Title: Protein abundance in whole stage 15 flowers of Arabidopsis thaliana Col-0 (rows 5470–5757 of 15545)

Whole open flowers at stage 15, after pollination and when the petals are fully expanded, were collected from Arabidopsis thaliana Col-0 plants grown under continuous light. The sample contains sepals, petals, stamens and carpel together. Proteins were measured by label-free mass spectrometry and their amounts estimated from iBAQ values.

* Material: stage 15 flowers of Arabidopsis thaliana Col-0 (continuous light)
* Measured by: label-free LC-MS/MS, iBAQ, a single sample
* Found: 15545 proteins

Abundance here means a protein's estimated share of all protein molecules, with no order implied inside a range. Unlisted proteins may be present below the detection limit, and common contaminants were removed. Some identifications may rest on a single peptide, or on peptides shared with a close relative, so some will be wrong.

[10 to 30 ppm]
Katanin p60 ATPase-containing subunit A1 (AAA1) [Q9SEX2]; ABC transporter B family member 20 (ABCB20) [Q9M3B9]; ABC transporter C family member 8 (ABCC8) [Q8LGU1]; ABC transporter G family member 12 (ABCG12) [Q9C8K2]; Calcium-transporting ATPase 1 (ACA1) [Q37145]; Calcium-transporting ATPase 4, plasma membrane-type (ACA4) [O22218]; Actin-12 (ACT12) [P53497]; Histidine-containing phosphotransfer protein 2 (AHP2) [Q9ZNV8].
AIG2-like protein C (AIG2LC) [A2RVS4]; Phospholipid-transporting ATPase 3 (ALA3) [Q9XIE6]; ALBINO3-like protein 1, chloroplastic (ALB4) [Q9FYL3]; RNA demethylase ALKBH10B (ALKBH10B) [Q9ZT92]; Probable membrane metalloprotease ARASP2, chloroplastic (ARASP2) [O23053]; Amidophosphoribosyltransferase 1, chloroplastic (ASE1) [Q9SI61]; Pentatricopeptide repeat-containing protein At1g02150 (At1g02150) [Q8LPS6]; Zinc finger CCCH domain-containing protein 3 (At1g04990) [Q94AD9].
At1g05070/T7A14_6 (At1g05070) [AT1G05070]; U2 small nuclear ribonucleoprotein B'' 2 (At1g06960) [Q8H1S6]; F10K1.7 protein (At1g07220) [AT1G07220]; Large ribosomal subunit protein uL29m (At1g07830) [AT1G07830]; rhamnogalacturonan endolyase (At1g09910) [AT1G09910]; Endoplasmic reticulum transmembrane protein (At1g11905) [AT1G11905]; At1g12850/F13K23_8 (At1g12850) [AT1G12850]; Defective in cullin neddylation protein (At1g15860) [AT1G15860].
(thale cress) hypothetical protein (At1g16810) [AT1G16810]; F18O14.9 (At1g19370) [AT1G19370]; Uncharacterized protein (At1g20430) [AT1G20430]; 2-oxoisovalerate dehydrogenase subunit alpha 1, mitochondrial (At1g21400) [Q9LPL5]; (thale cress) hypothetical protein (At1g21500) [AT1G21500]; AT1G21660 protein (At1g21660) [AT1G21660]; Uncharacterized protein (At1g23170) [AT1G23170]; OBP32pep protein, putative (DUF220) (At1g23670) [AT1G23670].
Metallo-hydrolase/oxidoreductase superfamily protein (At1g25375) [AT1G25375]; AT1G25570; F1K23.9 (At1g28710) [AT1G28710]; At1g29530 (At1g29530) [AT1G29530]; Calcyclin-binding protein (At1g30070) [AT1G30070]; MOSC domain-containing protein (At1g30910) [AT1G30910]; Probable polyamine transporter At1g31830 (At1g31830) [Q9C6S5]; Electron carrier/iron ion-binding protein (At1g32730) [AT1G32730].
Alpha-1,6-mannosyl-glycoprotein 2-beta-N-acetylglucosaminyltransferase (At1g45150) [AT1G45150]; Proteasome assembly chaperone (At1g48170) [AT1G48170]; Protein kinase superfamily protein (At1g48210) [AT1G48210]; Saccharopine dehydrogenase NADP binding domain-containing protein (At1g50450) [AT1G50450]; non-specific serine/threonine protein kinase (At1g56145) [AT1G56145]; (thale cress) hypothetical protein (At1g59520) [AT1G59520]; AT1G60000 protein (At1g60000) [AT1G60000]; Lung seven transmembrane receptor family protein (At1g61670) [AT1G61670].
AT1G61990; Dimethylallyl, adenosine tRNA methylthiotransferase (At1g62780) [AT1G62780]; Alcohol dehydrogenase-like 4 (At1g64710) [Q8VZ49]; endo-polygalacturonase (At1g70500) [AT1G70500]; Uncharacterized protein (At1g71430) [AT1G71430]; MICOS complex subunit Mic10 (At1g72170) [AT1G72170]; Translation initiation factor eIF2B subunit alpha (At1g72340) [AT1G72340]; Uncharacterized membrane protein At1g75140 (At1g75140) [Q9FRK5].
AT1G77420; (thale cress) hypothetical protein (At1g79720) [AT1G79720]; (thale cress) hypothetical protein (At1g80890) [AT1G80890]; Prolamin-like protein (DUF784) (At2g04031) [AT2G04031]; Protein MAIN-LIKE 2 (At2g04865) [F4IFD0]; Phospholipid scramblase (At2g04940) [AT2G04940]; Uncharacterized protein At2g25270 (At2g25270) [AT2G25270]; Expressed protein (At2g26680) [AT2G26680].
Zinc finger CCCH domain-containing protein 24 (At2g28450) [Q8L7S3]; Tropinone reductase homolog At2g29310 (At2g29310) [Q9ZW14]; GDSL esterase/lipase At2g36325 (At2g36325) [Q8RWJ4]; Duplicated homeodomain-like superfamily protein (At2g38090) [AT2G38090]; Probable adenylate kinase 6, chloroplastic (At2g39270) [Q84JF7]; At2g43110 (At2g43110) [AT2G43110]; Endochitinase At2g43590 (At2g43590) [O24658]; Alcohol dehydrogenase transcription factor Myb/SANT-like family protein (At2g44730) [AT2G44730].
Probable receptor-like protein kinase At2g47060 (At2g47060) [O80719]; Calcium-dependent phosphotriesterase superfamily protein (At2g47370) [AT2G47370]; GPI ethanolamine phosphate transferase 1 (At3g01380) [AT3G01380]; AT3G01740; Hydroxyproline-rich glycoprotein family protein (At3g03776) [AT3G03776]; F-actin-capping protein subunit alpha (At3g05520) [O82631]; Polygalacturonase (At3g07820) [AT3G07820]; J domain-containing protein (At3g08910) [AT3G08910].
Protein yippee-like At3g11230 (At3g11230) [Q9C777]; AT3G11950; Uncharacterized protein At3g13224 (At3g13224) [AT3G13224]; At3g13800 (At3g13800) [AT3G13800]; GDSL esterase/lipase At3g14220 (At3g14220) [Q9LJP2]; Probable inactive nicotinamidase At3g16190 (At3g16190) [Q93Z51]; non-specific serine/threonine protein kinase (At3g17350) [AT3G17350]; Elongation factor-like 1 (At3g22980) [AT3G22980].
RNA recognition motif (RRM)-containing protein (At3g23900) [AT3G23900]; SLH domain protein (At3g25680) [AT3G25680]; Transducin family protein / WD-40 repeat family protein (At3g33530) [AT3G33530]; FAD/NAD(P)-binding oxidoreductase family protein (At3g44190) [AT3G44190]; AT3G49990; HXXXD-type acyl-transferase family protein (At3g50270) [AT3G50270]; Uncharacterized protein (At3g50370) [AT3G50370]; Altered inheritance of mitochondria protein (At3g51100) [AT3G51100].
DNA binding protein (At3g52170) [AT3G52170]; AT3g52570/F22O6_50 (At3g52570) [AT3G52570]; AT3G53080; Transducin/WD40 repeat-like superfamily protein (At3g53390) [AT3G53390]; 2,3-bisphosphoglycerate-independent phosphoglycerate mutase (At3g53470) [AT3G53470]; (thale cress) hypothetical protein (At3g53980) [AT3G53980]; AT3G62650; (thale cress) hypothetical protein (At3g62810) [AT3G62810].
F-box protein At4g00755 (At4g00755) [Q8LG03]; Transducin family protein / WD-40 repeat family protein (At4g04940) [AT4G04940]; GDSL esterase/lipase At4g10955 (At4g10955) [Q680C0]; Ribosomal protein L7Ae/L30e/S12e/Gadd45 family protein (At4g12600) [AT4G12600]; Ubiquitin fusion degradation UFD1 family protein (At4g15420) [AT4G15420]; YbaK/aminoacyl-tRNA synthetase-associated domain-containing protein (At4g16510) [AT4G16510]; (thale cress) hypothetical protein (At4g17650) [AT4G17650]; AT4G20760.
Probable carboxylesterase SOBER1-like (At4g22300) [Q8GYK2]; (thale cress) hypothetical protein (At4g25770) [AT4G25770]; HnRNP-like protein (At4g26650) [AT4G26650]; Pyridoxal phosphate homeostasis protein (At4g26860) [AT4G26860]; Cell wall hydroxyproline-rich glycoprotein (At4g29240) [AT4G29240]; Transmembrane/coiled-coil protein (DUF726) (At4g36210) [AT4G36210]; Glycerol kinase (At4g38225) [AT4G38225]; Uncharacterized protein (At5g03660) [AT5G03660].
Defensin-like protein 22 (At5g08315) [Q2V391]; Probable inactive receptor kinase At5g10020 (At5g10020) [Q0WR59]; Tudor/PWWP/MBT superfamily protein (At5g10950) [AT5G10950]; GEM-like protein 5 (At5g13200) [Q9LYV6]; U3 small nucleolar RNA-associated protein 18 homolog (At5g14050) [Q9FMU5]; Carbon-sulfur lyase (At5g16940) [AT5G16940]; Glutamine-rich protein (At5g17510) [AT5G17510]; Low-density receptor-like protein (At5g18850) [AT5G18850].
Alpha/beta-Hydrolases superfamily protein (At5g19630) [AT5G19630]; Protein phosphatase 1 regulatory inhibitor subunit PPP1R7 homolog (At5g19680) [Q84WJ9]; AT5G22860 protein (At5g22860) [AT5G22860]; Defensin-like protein 267 (At5g23035) [Q2V354]; Alpha/beta-Hydrolases superfamily protein (At5g25770) [AT5G25770]; AB hydrolase-1 domain-containing protein (At5g38520) [AT5G38520]; AT5G40660; Small ribosomal subunit protein mS33 (At5g44710) [AT5G44710].
AT5G46950; At5g48680 (At5g48680) [AT5G48680]; (thale cress) hypothetical protein (At5g49400) [AT5G49400]; Uncharacterized protein At5g49930 (At5g49930) [AT5G49930]; DUF676 domain-containing protein (At5g51180) [AT5G51180]; Zinc protease PQQL-like (At5g56730) [Q9FJT9]; P-loop containing nucleoside triphosphate hydrolases superfamily protein (At5g61450) [AT5G61450]; ATARLB1 [AT5G52210].
Chaperone protein dnaJ 6 (ATJ6) [Q9FL54]; Serine/threonine protein phosphatase 2A 55 kDa regulatory subunit B' delta isoform (B'DELTA) [Q9ZQY6]; Probable glucan endo-1,3-beta-glucosidase BG4 (BG4) [O49352]; Beta-galactosidase 5 (BGAL5) [Q9MAJ7]; Transcription factor bHLH128 (BHLH128) [Q8H102]; Protein BRASSINOSTEROID INSENSITIVE 1 (BRI1) [O22476]; Ribosome biogenesis protein BRX1 homolog 2 (BRIX1-2) [Q9C928]; Callose synthase 2 (CALS2) [Q9SL03].
Calmodulin-binding transcription activator 2 (CAMTA2) [Q6NPP4]; Protein C2-DOMAIN ABA-RELATED 11 (CAR11) [Q9FIK8]; Vacuolar fusion protein CCZ1 homolog B (CCZ1B) [C0Z274]; Cytidine deaminase 6 (CDA6) [Q9SU86]; KDEL-tailed cysteine endopeptidase CEP1 (CEP1) [Q9FGR9]; Cellulose synthase A catalytic subunit 1 [UDP-forming] (CESA1) [O48946]; (Z)-3-hexen-1-ol acetyltransferase (CHAT) [Q9SRQ2]; Polyadenylate-binding protein-interacting protein 3 (CID3) [Q8L793].
CBL-interacting serine/threonine-protein kinase 8 (CIPK8) [Q9STV4]; Casein kinase 1-like protein 12 (CKL12) [Q8VYK9]; Cellulose synthase-like protein B3 (CSLB3) [Q8RX83]; Cytochrome P450 710A2 (CYP710A2) [O64698]; Cytochrome P450 97B3, chloroplastic (CYP97B3) [O23365]; DDB1- and CUL4-associated factor homolog 1 (DCAF1) [Q9M086]; DNA-damage-repair/toleration protein 111 (DRT111) [P42698]; Phospholipase A1-IIgamma (DSEL) [O49523].
EIF3B-2 [AT5G25780]; Mitochondrial fission protein ELM1 (ELM1) [Q93YN4]; Protein EMSY-LIKE 1 (EML1) [Q9C7C4]; Zinc finger protein ENHYDROUS (ENY) [Q9LVQ7]; Exonuclease 1 (EXO1) [Q8L6Z7]; sn-2 acyl-lipid omega-3 desaturase (ferredoxin), chloroplastic (FAD7) [P46310]; Ferrochelatase-1, chloroplastic/mitochondrial (FC1) [P42043]; Factor of DNA methylation 1 (FDM1) [Q9S9P3].
Protein FORGETTER 1 (FGT1) [F4IF36]; rRNA 2'-O-methyltransferase fibrillarin 2 (FIB2) [Q94AH9]; Peptidyl-prolyl cis-trans isomerase FKBP18, chloroplastic (FKBP18) [Q9LM71]; Peptidyl-prolyl cis-trans isomerase FKBP20-1 (FKBP20-1) [Q9M2S7]; FCS-Like Zinc finger 6 (FLZ6) [Q9SGZ8]; ATP-dependent zinc metalloprotease FTSH 10, mitochondrial (FTSH10) [Q8VZI8]; Probable inactive ATP-dependent zinc metalloprotease FTSHI 5, chloroplastic (FTSHI5) [F4J3N2]; Galactoside 2-alpha-L-fucosyltransferase (FUT1) [Q9SWH5].
Glutamate decarboxylase 1 (GAD1) [Q42521]; Mannosyl-oligosaccharide glucosidase GCS1 (GCS1) [F4HTM3]; WD repeat-containing protein GTS1 (GTS1) [Q944S2]; Imidazoleglycerol-phosphate dehydratase 1, chloroplastic (HISN5A) [P34047]; Probable cadmium/zinc-transporting ATPase HMA1, chloroplastic (HMA1) [Q9M3H5]; E3 ubiquitin-protein ligase HOS1 (HOS1) [Q84JU6]; Shikimate O-hydroxycinnamoyltransferase (HST) [Q9FI78]; Phytochromobilin:ferredoxin oxidoreductase, chloroplastic (HY2) [Q9SR43].
IMP4 [AT1G63780]; Type II inositol polyphosphate 5-phosphatase 15 (IP5P15) [Q84W55]; Transcriptional elongation regulator MINIYO (IYO) [Q8GYU3]; SNF1-related protein kinase catalytic subunit alpha KIN11 (KIN11) [P92958]; SNF1-related protein kinase regulatory subunit beta-1 (KINB1) [Q84VQ1]; Transcription factor KUA1 (KUA1) [Q9LVS0]; Lycopene beta cyclase, chloroplastic (LCY1) [Q38933]; Lipoyl synthase, mitochondrial (LIP1) [Q9ZWT1].
Probable E3 ubiquitin-protein ligase LOG2 (LOG2) [Q9S752]; Sm-like protein LSM3A (LSM3A) [Q9LMN4]; Mediator of RNA polymerase II transcription subunit 32 (MED32) [Q84VW5]; 1,4-dihydroxy-2-naphthoyl-CoA synthase, peroxisomal (MENB) [Q8GYN9]; Maltose excess protein 1, chloroplastic (MEX1) [Q9LF50]; MLO-like protein 1 (MLO1) [O49621]; Mitogen-activated protein kinase 16 (MPK16) [Q8W4J2]; Protein MRG1 (MRG1) [Q94C32].
N-terminal acetyltransferase B complex auxiliary subunit NAA25 (NAA25) [F4KEY9]; Protein NBR1 homolog (NBR1) [Q9SB64]; NAD(P)H-quinone oxidoreductase subunit J, chloroplastic (ndhJ) [P56754]; Nicotinamide adenine dinucleotide transporter 2, mitochondrial (NDT2) [Q8RWA5]; Zinc finger CCCH domain-containing protein 19 (NERD) [Q9SIV5]; RNA-binding NOB1-like protein (NOB1) [Q9FLL1]; Nucleolar complex-associated protein 3 (NOC3) [F4IDJ0]; Protein NRT1/ PTR FAMILY 1.1 (NPF1.1) [Q8LPL2].
Protein NRT1/ PTR FAMILY 6.4 (NPF6.4) [Q9LVE0]; Protein NRT1/ PTR FAMILY 8.1 (NPF8.1) [Q9M390]; Outer envelope pore protein 24A, chloroplastic (OEP24A) [Q1H5C9]; Oligopeptide transporter 3 (OPT3) [O23482]; Hyperosmolality-gated Ca2+ permeable channel 1.1 (OSCA1) [Q9XEA1]; Hyperosmolality-gated Ca2+ permeable channel 1.8 (OSCA1.8) [Q9FVQ5]; Pectin acetylesterase 9 (PAE9) [B9DFR3]; Phenylalanine ammonia-lyase 2 (PAL2) [P45724].
Nuclear poly(A) polymerase 1 (PAPS1) [Q9LMT2]; Pentatricopeptide repeat-containing protein At4g18840 (PCMP-E101) [O49399]; Pentatricopeptide repeat-containing protein At3g28660 (PCMP-E80) [Q9LJI9]; PWWP domain-containing protein 2 (PDP2) [Q9SF36]; Plastid division protein PDV2 (PDV2) [Q9XII1]; Peroxidase 68 (PER68) [Q9LVL1]; ATP-dependent 6-phosphofructokinase 4, chloroplastic (PFK4) [Q9FKG3]; Prohibitin-4, mitochondrial (PHB4) [Q9LK25].
Phototropin-1 (PHOT1) [O48963]; Auxin efflux carrier component 3 (PIN3) [Q9S7Z8]; Thioredoxin domain-containing protein PLP3B (PLP3B) [Q8LCV1]; Serine/threonine-protein phosphatase PP2A-2 catalytic subunit (PP2A2) [Q07098]; PsbP domain-containing protein 2, chloroplastic (PPD2) [Q8VY52]; Serine/threonine-protein phosphatase PP-X isozyme 1 (PPX1) [P48529]; PRA1 family protein F3 (PRA1F3) [Q9LIC6]; Probable protein arginine N-methyltransferase 1.2 (PRMT12) [O82210].
Pentatricopeptide repeat-containing protein At1g74850, chloroplastic (PTAC2) [Q9S7Q2]; PLASTID TRANSCRIPTIONALLY ACTIVE protein 6, chloroplastic (PTAC6) [Q9XI19]; Phosphoribosylglycinamide formyltransferase, chloroplastic (PUR3) [P52422]; Plant UBX domain-containing protein 11 (PUX11) [Q9ZW74]; Plant UBX domain-containing protein 7 (PUX7) [Q94JZ8]; Plant UBX domain-containing protein 9 (PUX9) [Q4V3D3]; RAF-like serine/threonine-protein kinase 24 (RAF24) [O64768]; Protein RALF-like 34 (RALFL34) [Q9FHA6].
Regulatory-associated protein of TOR 1 (RAPTOR1) [Q93YQ1]; Protein RBL (RBL) [Q5E915]; Cytoplasmic 60S subunit biogenesis factor REI1 homolog 1 (REIL1) [Q8H1G5]; Replication factor C subunit 3 (RFC3) [Q8VXX4]; Small ribosomal subunit protein uS5w (RPS2D) [Q9SCM3]; Root phototropism protein 2 (RPT2) [Q682S0]; Exosome complex component RRP45B (RRP45B) [Q9M209]; SUMO-activating enzyme subunit 1A (SAE1A) [Q8VY78].
Subtilisin-like protease SBT2.2 (SBT2.2) [Q9SUN6]; Pre-mRNA-splicing factor SLU7-B (SMP2) [O23174]; Protein STRUBBELIG-RECEPTOR FAMILY 6 (SRF6) [Q9C8M9]; Protein SRG1 (SRG1) [Q39224]; Signal recognition particle 9 kDa protein (SRP9) [Q9SMU7]; Sulfiredoxin, chloroplastic/mitochondrial (SRX) [Q8GY89]; Rhodanese-like domain-containing protein 10 (STR10) [Q9SR92]; SUB1 [AT4G08810].
Sulfate transporter 3.1 (SULTR3;1) [Q9SV13]; Protein SLOW WALKER 1 (SWA1) [O82266]; Thylakoid ADP,ATP carrier protein, chloroplastic (TAAC) [Q9M024]; Protein trichome birefringence-like 16 (TBL16) [F4K5L5]; Protein trichome birefringence-like 19 (TBL19) [Q9LFT0]; THO complex subunit 5B (THO5B) [F4K4J0]; TOM1-like protein 5 (TOL5) [Q9FFQ0]; Protein TONNEAU 1a (TON1A) [Q9FQ25].
Alpha,alpha-trehalose-phosphate synthase [UDP-forming] 6 (TPS6) [Q94AH8]; Ubiquitin carboxyl-terminal hydrolase 26 (UBP26) [Q9SCJ9]; UDP-galactose transporter 1 (UDP-GALT1) [Q9C521]; UDP-glycosyltransferase 71D1 (UGT71D1) [O82383]; Sterol 3-beta-glucosyltransferase UGT80B1 (UGT80B1) [Q9XIG1]; Probable UMP-CMP kinase 2 (UMK2) [Q6NMK6]; Vesicle-associated membrane protein 722 (VAMP722) [P47192]; Protein VASCULATURE COMPLEXITY AND CONNECTIVITY (VCC) [Q9ZV57].
Varicose-related protein (VCR) [Q9LTT9]; Vacuolar protein sorting-associated protein 45 homolog (VPS45) [O49048]; Vacuolar protein sorting-associated protein 9A (VPS9A) [Q9LT31]; Protein WVD2-like 4 (WDL4) [Q9SJ62]; Probable protein phosphatase 2C 59 (WIN2) [Q8RXV3]; Probable xyloglucan endotransglucosylase/hydrolase protein 11 (XTH11) [Q9SMP1]; Endo-1,4-beta-xylanase 5 (XYN5) [A0A1P8B8F8]; Zinc-finger homeodomain protein 4 (ZHD4) [Q9M9S0].